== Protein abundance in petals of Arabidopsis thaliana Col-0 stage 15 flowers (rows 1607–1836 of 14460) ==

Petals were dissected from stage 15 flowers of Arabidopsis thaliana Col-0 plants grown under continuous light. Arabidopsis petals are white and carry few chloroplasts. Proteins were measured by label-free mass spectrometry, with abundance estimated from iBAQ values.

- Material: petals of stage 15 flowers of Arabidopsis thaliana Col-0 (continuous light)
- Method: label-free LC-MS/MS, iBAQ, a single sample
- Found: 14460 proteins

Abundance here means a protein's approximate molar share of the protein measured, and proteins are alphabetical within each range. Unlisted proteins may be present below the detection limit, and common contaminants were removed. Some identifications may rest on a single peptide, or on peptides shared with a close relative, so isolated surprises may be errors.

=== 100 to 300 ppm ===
{"gene": "4CL1", "protein": "4-coumarate--CoA ligase 1"}
{"gene": "AAE7", "protein": "Acetate/butyrate--CoA ligase AAE7, peroxisomal"}
{"gene": "AATP1", "protein": "ADP,ATP carrier protein 1, chloroplastic"}
{"gene": "ABCB19", "protein": "ABC transporter B family member 19"}
{"gene": "ADF7", "protein": "Actin-depolymerizing factor 7"}
{"gene": "ALPHAC-AD", "protein": "AP-2 complex subunit alpha-2"}
{"gene": "AOR", "protein": "NADPH-dependent alkenal/one oxidoreductase, chloroplastic"}
{"gene": "APXT", "protein": "L-ascorbate peroxidase T, chloroplastic"}
{"gene": "ARF3", "protein": "ADP-ribosylation factor 3"}
{"gene": "At1g01170", "protein": "(thale cress) hypothetical protein"}
{"gene": "At1g07040", "protein": "2-oxoadipate dioxygenase/decarboxylase, chloroplastic"}
{"gene": "At1g09490", "protein": "NAD-dependent epimerase/dehydratase domain-containing protein"}
{"gene": "At1g09870", "protein": "Multiple inositol polyphosphate phosphatase 1"}
{"gene": "At1g11930", "protein": "Pyridoxal phosphate homeostasis protein"}
{"gene": "At1g14450", "protein": "NADH dehydrogenase [ubiquinone] 1 beta subcomplex subunit 3-B"}
{"gene": "At1g17030", "protein": "Uncharacterized protein At1g17030/F20D23_27"}
{"gene": "At1g18270", "protein": "Ketose-bisphosphate aldolase class-II family protein"}
{"gene": "At1g19130", "protein": "RmlC-like jelly roll fold protein"}
{"gene": "At1g21670", "protein": "(thale cress) hypothetical protein"}
{"gene": "At1g24050", "protein": "At1g24050/T23E23_11"}
{"gene": "At1g30350", "protein": "Probable pectate lyase 4"}
{"gene": "At1g47710", "protein": "Serpin-ZX"}
{"gene": "At1g52730", "protein": "Serine-threonine kinase receptor-associated protein"}
{"gene": "At1g54790", "protein": "GDSL esterase/lipase At1g54790"}
{"gene": "At1g61900", "protein": "Uncharacterized GPI-anchored protein At1g61900"}
{"gene": "At1g63290", "protein": "Ribulose-phosphate 3-epimerase"}
{"gene": "At1g65295", "protein": "Ubiquitin carboxyl-terminal hydrolase"}
{"gene": "At1g67280", "protein": "Probable lactoylglutathione lyase, chloroplastic"}
{"gene": "At1g67350", "protein": "At1g67350"}
{"gene": "At1g76010", "protein": "Uncharacterized protein At1g76010"}
{"gene": "At1g76140", "protein": "Prolyl endopeptidase"}
{"gene": "At2g02400", "protein": "NAD(P)-binding Rossmann-fold superfamily protein"}
{"gene": "At2g19000", "protein": "At2g19000"}
{"gene": "At2g20490", "protein": "H/ACA ribonucleoprotein complex subunit 3-like protein"}
{"gene": "At2g21530", "protein": "At2g21530"}
{"gene": "At2g33845", "protein": "Expressed protein"}
{"gene": "At2g40290", "protein": "Eukaryotic translation initiation factor 2 subunit alpha homolog"}
{"gene": "At2g44050", "protein": "6,7-dimethyl-8-ribityllumazine synthase, chloroplastic"}
{"gene": "At3g02760", "protein": "Histidine--tRNA ligase, cytoplasmic"}
{"gene": "At3g02880", "protein": "Probable inactive receptor kinase At3g02880"}
{"gene": "At3g03070", "protein": "NADH dehydrogenase [ubiquinone] iron-sulfur protein 6, mitochondrial"}
{"gene": "At3g07830", "protein": "PGA3"}
{"gene": "At3g11800", "protein": "(thale cress) hypothetical protein"}
{"gene": "At3g14920", "protein": "Peptide N-acetyl-beta-D-glucosaminyl asparaginase amidase A N-terminal domain-containing protein"}
{"gene": "At3g18860", "protein": "Transducin family protein / WD-40 repeat family protein"}
{"gene": "At3g22850", "protein": "(thale cress) hypothetical protein"}
{"gene": "At3g44620", "protein": "acid phosphatase"}
{"gene": "At3g47590", "protein": "Alpha/beta-Hydrolases superfamily protein"}
{"gene": "At3g53650", "protein": "Histone H2B.8"}
{"gene": "At3g60450", "protein": "Phosphoglycerate mutase family protein"}
{"gene": "AT3G61820", "protein": ""}
{"gene": "At3g62530", "protein": "Uncharacterized protein At3g62530"}
{"gene": "At3g62730", "protein": "Desiccation-like protein"}
{"gene": "At4g02370", "protein": "AT4g02370 protein"}
{"gene": "At4g08520", "protein": "Coatomer subunit zeta-3"}
{"gene": "At4g09750", "protein": "NAD(P)-binding Rossmann-fold superfamily protein"}
{"gene": "AT4G12290", "protein": ""}
{"gene": "AT4G14420", "protein": ""}
{"gene": "At4g20830", "protein": "Berberine bridge enzyme-like 19"}
{"gene": "At4g21105", "protein": "Cytochrome-c oxidase/ electron carrier"}
{"gene": "AT4G29260", "protein": ""}
{"gene": "At4g32260", "protein": "ATPase b'-subunit"}
{"gene": "At4g34920", "protein": "Phosphatidylinositol-specific phospholipase C X domain-containing protein"}
{"gene": "AT4G38350", "protein": ""}
{"gene": "At4g38690", "protein": "(thale cress) hypothetical protein"}
{"gene": "AT5G04750", "protein": ""}
{"gene": "At5g05670", "protein": "Signal recognition particle receptor subunit beta"}
{"gene": "At5g07830", "protein": "Heparanase-like protein 1"}
{"gene": "At5g08160", "protein": "non-specific serine/threonine protein kinase"}
{"gene": "At5g14590", "protein": "Isocitrate dehydrogenase [NADP], chloroplastic/mitochondrial"}
{"gene": "At5g19860", "protein": "Uncharacterized protein"}
{"gene": "At5g20060", "protein": "Alpha/beta-Hydrolases superfamily protein"}
{"gene": "At5g22020", "protein": "At5g22020"}
{"gene": "AT5G25757", "protein": ""}
{"gene": "At5g35180", "protein": "ENHANCED DISEASE RESISTANCE protein (DUF1336)"}
{"gene": "At5g36230", "protein": "ARM repeat superfamily protein"}
{"gene": "At5g38830", "protein": "Cysteine--tRNA ligase 2, cytoplasmic"}
{"gene": "At5g42850", "protein": "Thioredoxin-like protein Clot"}
{"gene": "At5g46070", "protein": "Uncharacterized protein At5g46070"}
{"gene": "At5g48020", "protein": "2-oxoglutarate (2OG) and Fe(II)-dependent oxygenase superfamily protein"}
{"gene": "At5g61240", "protein": "Cf-5 disease resistance protein-like"}
{"gene": "At5g62930", "protein": "GDSL esterase/lipase At5g62930"}
{"gene": "At5g63180", "protein": "Probable pectate lyase 22"}
{"gene": "At5g64460", "protein": "Phosphoglycerate mutase-like protein 1"}
{"gene": "At5g65750", "protein": "2-oxoglutarate dehydrogenase, E1 component"}
{"gene": "ATPD", "protein": "ATP synthase subunit delta, chloroplastic"}
{"gene": "AXS1", "protein": "UDP-D-apiose/UDP-D-xylose synthase 1"}
{"gene": "BASS2", "protein": "Sodium/pyruvate cotransporter BASS2, chloroplastic"}
{"gene": "BIP1", "protein": "Heat shock 70 kDa protein BIP1"}
{"gene": "BRR2A", "protein": "DExH-box ATP-dependent RNA helicase DExH12"}
{"gene": "BSK1", "protein": "Serine/threonine-protein kinase BSK1"}
{"gene": "BXL5", "protein": "Probable beta-D-xylosidase 5"}
{"gene": "CAD5", "protein": "Cinnamyl alcohol dehydrogenase 5"}
{"gene": "CARB", "protein": "Carbamoyl phosphate synthase arginine-specific large chain, chloroplastic"}
{"gene": "CFIS2", "protein": "Pre-mRNA cleavage factor Im 25 kDa subunit 2"}
{"gene": "CGR3", "protein": "Probable pectin methylesterase CGR3"}
{"gene": "CHY1", "protein": "3-hydroxyisobutyryl-CoA hydrolase 1"}
{"gene": "CLB", "protein": "Calcium-dependent lipid-binding protein"}
{"gene": "CLO", "protein": "110 kDa U5 small nuclear ribonucleoprotein component CLO"}
{"gene": "clpP1", "protein": "Chloroplastic ATP-dependent Clp protease proteolytic subunit 1"}
{"gene": "CLPP2", "protein": "ATP-dependent Clp protease proteolytic subunit 2, mitochondrial"}
{"gene": "CLPP6", "protein": "ATP-dependent Clp protease proteolytic subunit 6, chloroplastic"}
{"gene": "CLPR3", "protein": "ATP-dependent Clp protease proteolytic subunit-related protein 3, chloroplastic"}
{"gene": "CLPT1", "protein": "ATP-dependent Clp protease ATP-binding subunit CLPT1, chloroplastic"}
{"gene": "CPA", "protein": "N-carbamoylputrescine amidase"}
{"gene": "CSLB3", "protein": "Cellulose synthase-like protein B3"}
{"gene": "CWINV4", "protein": "Beta-fructofuranosidase, insoluble isoenzyme CWINV4"}
{"gene": "CYB", "protein": "Transmembrane emp24 domain-containing protein p24delta4"}
{"gene": "CYP18-1", "protein": "Peptidyl-prolyl cis-trans isomerase CYP18-1"}
{"gene": "CYP71B31", "protein": "Cytochrome P450 71B31"}
{"gene": "DDB1A", "protein": "DNA damage-binding protein 1a"}
{"gene": "DF1", "protein": "Trihelix transcription factor DF1"}
{"gene": "DGK7", "protein": "Diacylglycerol kinase 7"}
{"gene": "DRT100", "protein": "DNA damage-repair/toleration protein DRT100"}
{"gene": "DWF5", "protein": "7-dehydrocholesterol reductase"}
{"gene": "DXR", "protein": "1-deoxy-D-xylulose 5-phosphate reductoisomerase, chloroplastic"}
{"gene": "ECHIA", "protein": "Probable enoyl-CoA hydratase 1, peroxisomal"}
{"gene": "ECR1", "protein": "NEDD8-activating enzyme E1 catalytic subunit"}
{"gene": "EIF(ISO)4G1", "protein": "Eukaryotic translation initiation factor isoform 4G-1"}
{"gene": "EMB1027", "protein": "Arginine--tRNA ligase, chloroplastic/mitochondrial"}
{"gene": "EMB1241", "protein": ""}
{"gene": "ENDO1", "protein": "Endonuclease 1"}
{"gene": "ENO3", "protein": "Cytosolic enolase 3"}
{"gene": "ERD3", "protein": "Probable methyltransferase PMT21"}
{"gene": "ERF1-2", "protein": "Eukaryotic peptide chain release factor subunit 1-2"}
{"gene": "ETFA", "protein": "Electron transfer flavoprotein subunit alpha, mitochondrial"}
{"gene": "FAAH", "protein": "Fatty acid amide hydrolase"}
{"gene": "FTIP4", "protein": "FT-interacting protein 4"}
{"gene": "FTRC", "protein": "Ferredoxin-thioredoxin reductase catalytic chain, chloroplastic"}
{"gene": "FTSZ2-2", "protein": "Cell division protein FtsZ homolog 2-2, chloroplastic"}
{"gene": "GAD5", "protein": "Glutamate decarboxylase 5"}
{"gene": "GAE6", "protein": "UDP-glucuronate 4-epimerase 6"}
{"gene": "GET3A", "protein": "ATPase GET3A"}
{"gene": "GLDH", "protein": "L-galactono-1,4-lactone dehydrogenase, mitochondrial"}
{"gene": "GSA1", "protein": "Glutamate-1-semialdehyde 2,1-aminomutase 1, chloroplastic"}
{"gene": "GTL1", "protein": "Trihelix transcription factor GTL1"}
{"gene": "HGO", "protein": "Homogentisate 1,2-dioxygenase"}
{"gene": "HIPP26", "protein": "Heavy metal-associated isoprenylated plant protein 26"}
{"gene": "HISN1B", "protein": "ATP phosphoribosyltransferase 2, chloroplastic"}
{"gene": "HPCA1", "protein": "Leucine-rich repeat receptor protein kinase HPCA1"}
{"gene": "HPD", "protein": "4-hydroxyphenylpyruvate dioxygenase"}
{"gene": "HSP70-7", "protein": "Heat shock 70 kDa protein 7, chloroplastic"}
{"gene": "ILR1", "protein": "IAA-amino acid hydrolase ILR1"}
{"gene": "ITPK1", "protein": "Inositol-tetrakisphosphate 1-kinase 1"}
{"gene": "JAL5", "protein": "Jacalin-related lectin 5"}
{"gene": "KIN2", "protein": "Stress-induced protein KIN2"}
{"gene": "KPNB1", "protein": "Importin subunit beta-1"}
{"gene": "LOX1", "protein": "Linoleate 9S-lipoxygenase 1"}
{"gene": "MAP2B", "protein": "Methionine aminopeptidase 2B"}
{"gene": "MCCA", "protein": "Methylcrotonoyl-CoA carboxylase subunit alpha, mitochondrial"}
{"gene": "MES10", "protein": "Methylesterase 10"}
{"gene": "MET1", "protein": "Protein MET1, chloroplastic"}
{"gene": "MFP1", "protein": "MAR-binding filament-like protein 1"}
{"gene": "MIC60", "protein": "MICOS complex subunit MIC60, mitochondrial"}
{"gene": "MPC3", "protein": "Mitochondrial pyruvate carrier 3"}
{"gene": "MPK6", "protein": "Mitogen-activated protein kinase 6"}
{"gene": "NAC089", "protein": "NAC domain-containing protein 89"}
{"gene": "NAGK", "protein": "Acetylglutamate kinase, chloroplastic"}
{"gene": "ND1", "protein": "NADH-ubiquinone oxidoreductase chain 1"}
{"gene": "NDPK2", "protein": "Nucleoside diphosphate kinase II, chloroplastic"}
{"gene": "OXP1", "protein": "5-oxoprolinase 1"}
{"gene": "PABN1", "protein": "Polyadenylate-binding protein 1"}
{"gene": "PAF2", "protein": "Proteasome subunit alpha type-1-B"}
{"gene": "PAP6", "protein": "Plastid-lipid-associated protein 6, chloroplastic"}
{"gene": "PCS1", "protein": "Glutathione gamma-glutamylcysteinyltransferase 1"}
{"gene": "PDIL2-2", "protein": "Protein disulfide-isomerase like 2-2"}
{"gene": "PER34", "protein": "Peroxidase 34"}
{"gene": "PETs", "protein": "Polyprotein of EF-Ts, chloroplastic"}
{"gene": "PGM", "protein": "Phosphoglycerate mutase-like protein"}
{"gene": "PHB1", "protein": "Prohibitin-1, mitochondrial"}
{"gene": "PHOS34", "protein": "Universal stress protein PHOS34"}
{"gene": "PIRL9", "protein": "Plant intracellular Ras-group-related LRR protein 9"}
{"gene": "PLDALPHA2", "protein": "Phospholipase D alpha 2"}
{"gene": "PMD2", "protein": "Peroxisomal and mitochondrial division factor 2"}
{"gene": "PME2", "protein": "Pectinesterase 2"}
{"gene": "PME49", "protein": "Probable pectinesterase 49"}
{"gene": "PME67", "protein": "Probable pectinesterase 67"}
{"gene": "PORC", "protein": "Protochlorophyllide reductase C, chloroplastic"}
{"gene": "PPA5", "protein": "Soluble inorganic pyrophosphatase 5"}
{"gene": "PPDK", "protein": "Pyruvate, phosphate dikinase 1, chloroplastic"}
{"gene": "PPL1", "protein": "PsbP-like protein 1, chloroplastic"}
{"gene": "PRA1B2", "protein": "PRA1 family protein B2"}
{"gene": "PURA1", "protein": "Transcription factor Pur-alpha 1"}
{"gene": "PUX4", "protein": "Plant UBX domain-containing protein 4"}
{"gene": "RABA1C", "protein": "Ras-related protein RABA1c"}
{"gene": "RABA1E", "protein": "Ras-related protein RABA1e"}
{"gene": "RABA2C", "protein": "Ras-related protein RABA2c"}
{"gene": "RABA4A", "protein": "Ras-related protein RABA4a"}
{"gene": "RAE1", "protein": "Protein RAE1"}
{"gene": "RBG8", "protein": "Glycine-rich RNA-binding protein 8"}
{"gene": "RBP45A", "protein": "Polyadenylate-binding protein RBP45A"}
{"gene": "RPL15", "protein": "Large ribosomal subunit protein uL15c"}
{"gene": "RPL21", "protein": "Large ribosomal subunit protein bL21c"}
{"gene": "RPL4", "protein": "Large ribosomal subunit protein uL4c"}
{"gene": "RPL5", "protein": "Large ribosomal subunit protein uL5c"}
{"gene": "RPL9", "protein": "Large ribosomal subunit protein bL9c"}
{"gene": "RPP1B", "protein": "Large ribosomal subunit protein P1z"}
{"gene": "RPS1", "protein": "Small ribosomal subunit protein bS1c"}
{"gene": "RPS15AD", "protein": "Small ribosomal subunit protein uS8x"}
{"gene": "RPS15C", "protein": "Small ribosomal subunit protein uS19y"}
{"gene": "RS41", "protein": "Serine/arginine-rich splicing factor RS41"}
{"gene": "SAL1", "protein": "3'(2'),5'-bisphosphate nucleotidase 1"}
{"gene": "SDR1", "protein": "(+)-neomenthol dehydrogenase"}
{"gene": "SEC23B", "protein": "Protein transport protein SEC23 B"}
{"gene": "SEC24B", "protein": "Protein transport protein SEC24 B"}
{"gene": "SHM2", "protein": "Serine hydroxymethyltransferase 2, mitochondrial"}
{"gene": "SHM3", "protein": "Serine hydroxymethyltransferase 3, chloroplastic"}
{"gene": "SKD1", "protein": "Protein SUPPRESSOR OF K(+) TRANSPORT GROWTH DEFECT 1"}
{"gene": "SLY1", "protein": "SEC1 family transport protein SLY1"}
{"gene": "SNX2A", "protein": "Sorting nexin 2A"}
{"gene": "SR34A", "protein": "Serine/arginine-rich splicing factor SR34A"}
{"gene": "SRP19", "protein": "Signal recognition particle 19 kDa protein"}
{"gene": "STL2P", "protein": "SEC12-like protein 2"}
{"gene": "STR2", "protein": "Thiosulfate/3-mercaptopyruvate sulfurtransferase 2"}
{"gene": "TGD2", "protein": "Protein TRIGALACTOSYLDIACYLGLYCEROL 2, chloroplastic"}
{"gene": "TIM13", "protein": "Mitochondrial import inner membrane translocase subunit TIM13"}
{"gene": "TIM9", "protein": "Mitochondrial import inner membrane translocase subunit TIM9"}
{"gene": "TL17", "protein": "Thylakoid lumenal 17.4 kDa protein, chloroplastic"}
{"gene": "TOC34", "protein": "Translocase of chloroplast 34, chloroplastic"}
{"gene": "TUBA1", "protein": "Tubulin alpha-1 chain"}
{"gene": "TWN2", "protein": "Valine--tRNA ligase, mitochondrial 1"}
{"gene": "UGE3", "protein": "Bifunctional UDP-glucose 4-epimerase and UDP-xylose 4-epimerase 3"}
{"gene": "UGGT", "protein": "UDP-glucose:glycoprotein glucosyltransferase"}
{"gene": "UGT74D1", "protein": "UDP-glycosyltransferase 74D1"}
{"gene": "UGT85A1", "protein": "UDP-glycosyltransferase 85A1"}
{"gene": "UP3", "protein": "Stress-response A/B barrel domain-containing protein UP3"}
{"gene": "VAMP713", "protein": "Vesicle-associated membrane protein 713"}
{"gene": "VHA-F", "protein": "V-type proton ATPase subunit F"}
{"gene": "VLN4", "protein": "Villin-4"}
{"gene": "XBCP3", "protein": ""}